Small-molecule content of human Jurkat E6.1 T cells by GC-MS

Jurkat E6.1 is a widely used human T-cell leukaemia line. Here the cells were grown in RPMI 1640 with fetal bovine serum and a small volume of PBS as a vehicle control for 48 hours. They were then washed, extracted in methanol–water, derivatized and profiled by untargeted gas chromatography–mass spectrometry. These vehicle-treated cells serve as the baseline in a study of an aspartate aminotransferase inhibitor.

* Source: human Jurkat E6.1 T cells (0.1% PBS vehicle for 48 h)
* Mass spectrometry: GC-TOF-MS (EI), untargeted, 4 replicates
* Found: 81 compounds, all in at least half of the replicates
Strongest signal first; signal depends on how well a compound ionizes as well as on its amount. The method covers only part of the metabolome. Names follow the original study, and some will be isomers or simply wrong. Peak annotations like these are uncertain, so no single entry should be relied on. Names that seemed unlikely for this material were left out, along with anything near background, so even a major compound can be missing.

{"rank": 1, "name": "Lactic acid", "found in": "4/4"}
{"rank": 2, "name": "myo-Inositol", "found in": "4/4"}
{"rank": 3, "name": "Proline", "found in": "4/4"}
{"rank": 4, "name": "Glycerol 3-phosphate", "found in": "4/4"}
{"rank": 5, "name": "Taurine", "found in": "4/4"}
{"rank": 6, "name": "Glutamic acid", "found in": "4/4"}
{"rank": 7, "name": "2-Oxobutanoic acid", "found in": "2/4"}
{"rank": 8, "name": "Pyroglutamic acid", "found in": "4/4"}
{"rank": 9, "name": "4-Hydroxyproline", "found in": "4/4"}
{"rank": 10, "name": "Threonine", "found in": "4/4"}
{"rank": 11, "name": "AMP", "found in": "4/4"}
{"rank": 12, "name": "Malic acid", "found in": "4/4"}
{"rank": 13, "name": "Aspartic acid", "found in": "4/4"}
{"rank": 14, "name": "Stearic acid", "found in": "4/4"}
{"rank": 15, "name": "Serine", "found in": "4/4"}
{"rank": 16, "name": "Citric acid or Isocitric acid", "found in": "4/4"}
{"rank": 17, "name": "Hypotaurine", "found in": "4/4"}
{"rank": 18, "name": "Isoleucine", "found in": "4/4"}
{"rank": 19, "name": "Palmitic acid", "found in": "4/4"}
{"rank": 20, "name": "beta-Alanine", "found in": "4/4"}
{"rank": 21, "name": "Phosphoethanolamine", "found in": "4/4"}
{"rank": 22, "name": "Nicotinamide", "found in": "4/4"}
{"rank": 23, "name": "Glycine", "found in": "4/4"}
{"rank": 24, "name": "Cholesterol", "found in": "4/4"}
{"rank": 25, "name": "Hexitol", "found in": "4/4"}
{"rank": 26, "name": "FA 18:1", "found in": "4/4"}
{"rank": 27, "name": "Leucine", "found in": "4/4"}
{"rank": 28, "name": "Asparagine", "found in": "4/4"}
{"rank": 29, "name": "Valine", "found in": "4/4"}
{"rank": 30, "name": "Ornithine", "found in": "4/4"}
{"rank": 31, "name": "scyllo-Inositol", "found in": "4/4"}
{"rank": 32, "name": "GABA", "found in": "4/4"}
{"rank": 33, "name": "Glycerol 2-phosphate", "found in": "4/4"}
{"rank": 34, "name": "Erythritol", "found in": "2/4"}
{"rank": 35, "name": "Tyrosine", "found in": "4/4"}
{"rank": 36, "name": "Glucose", "found in": "4/4"}
{"rank": 37, "name": "Phenylalanine", "found in": "4/4"}
{"rank": 38, "name": "Cysteine", "found in": "4/4"}
{"rank": 39, "name": "Fumaric acid", "found in": "4/4"}
{"rank": 40, "name": "Urea", "found in": "2/4"}
{"rank": 41, "name": "Glutamine", "found in": "4/4"}
{"rank": 42, "name": "Fructose 1-phosphate", "found in": "4/4"}
{"rank": 43, "name": "FA 20:1", "found in": "4/4"}
{"rank": 44, "name": "Fructose", "found in": "4/4"}
{"rank": 45, "name": "Lanosterol", "found in": "4/4"}
{"rank": 46, "name": "Xylulose 5-phosphate", "found in": "4/4"}
{"rank": 47, "name": "Creatinine", "found in": "4/4"}
{"rank": 48, "name": "Tryptophan", "found in": "4/4"}
{"rank": 49, "name": "Docosapentaenoic acid", "found in": "4/4"}
{"rank": 50, "name": "Adenine", "found in": "4/4"}
{"rank": 51, "name": "Arginine", "found in": "4/4"}
{"rank": 52, "name": "Allantoin", "found in": "2/4"}
{"rank": 53, "name": "Lysine", "found in": "4/4"}
{"rank": 54, "name": "Alanine", "found in": "4/4"}
{"rank": 55, "name": "Spermidine", "found in": "4/4"}
{"rank": 56, "name": "Uracil", "found in": "4/4"}
{"rank": 57, "name": "Pantothenic acid", "found in": "4/4"}
{"rank": 58, "name": "Succinic acid", "found in": "4/4"}
{"rank": 59, "name": "Glycolic acid", "found in": "4/4"}
{"rank": 60, "name": "Glucose 6-phosphate", "found in": "4/4"}
{"rank": 61, "name": "Uridine", "found in": "4/4"}
{"rank": 62, "name": "Hypoxanthine", "found in": "4/4"}
{"rank": 63, "name": "Cystathionine", "found in": "4/4"}
{"rank": 64, "name": "3-Phosphoglyceric acid", "found in": "2/4"}
{"rank": 65, "name": "Heptadecanoic acid", "found in": "4/4"}
{"rank": 66, "name": "Docosahexaenoic acid", "found in": "4/4"}
{"rank": 67, "name": "Ribose 5-phosphate", "found in": "4/4"}
{"rank": 68, "name": "Arachidonic acid", "found in": "2/4"}
{"rank": 69, "name": "Palmitoleic acid", "found in": "2/4"}
{"rank": 70, "name": "Pentitol", "found in": "4/4"}
{"rank": 71, "name": "S-Adenosylmethionine or Methylthioadenosine", "found in": "4/4"}
{"rank": 72, "name": "Spermine", "found in": "4/4"}
{"rank": 73, "name": "Arachidic acid", "found in": "4/4"}
{"rank": 74, "name": "Cystine", "found in": "2/4"}
{"rank": 75, "name": "Maltose", "found in": "4/4"}
{"rank": 76, "name": "MG 16:0", "found in": "2/4"}
{"rank": 77, "name": "Histidine", "found in": "2/4"}
{"rank": 78, "name": "Putrescine", "found in": "2/4"}
{"rank": 79, "name": "2-Oxoglutaric acid", "found in": "4/4"}
{"rank": 80, "name": "Sedoheptulose 7-phosphate", "found in": "4/4"}
{"rank": 81, "name": "Ribose", "found in": "4/4"}

Lactate leads the list, consistent with the strongly glycolytic metabolism of proliferating leukaemic T cells. myo-Inositol, proline, glycerol 3-phosphate, taurine and glutamate follow, and several of these are also supplied by the RPMI medium or the serum. Glutamine is likely underrepresented, because in this type of analysis it partly converts to pyroglutamic acid.